== PE P-38:4 ==

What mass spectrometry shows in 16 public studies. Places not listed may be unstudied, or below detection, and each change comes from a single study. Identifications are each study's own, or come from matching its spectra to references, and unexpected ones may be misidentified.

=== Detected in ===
- blood plasma (Homo sapiens) — 3 studies
- heart (Mus musculus) — 2 studies
- peripheral blood mononuclear cells (Homo sapiens) — 1 study
- skeletal muscle (Homo sapiens) — 1 study
- heart left ventricle (Homo sapiens) — 1 study
- blood serum (Homo sapiens) — 1 study
- breast milk (Homo sapiens) — 1 study
- colorectal cancer organoids (Homo sapiens) — 1 study
- monocyte-derived macrophages (Homo sapiens with Mycobacterium tuberculosis) — 1 study
- colon (Macaca fascicularis) — 1 study
- gastrocnemius muscle (Mus musculus) — 1 study
- brown adipose tissue (Mus musculus) — 1 study
- cerebral cortex (Mus musculus) — 1 study